N-Acetylhexosamine phosphate

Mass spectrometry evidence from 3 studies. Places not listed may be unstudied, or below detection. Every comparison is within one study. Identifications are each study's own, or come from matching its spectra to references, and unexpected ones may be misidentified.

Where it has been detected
- cultured cells (Enterococcus faecalis): 1 study
- monocytes (Homo sapiens): 1 study
- liver (Mus musculus): 1 study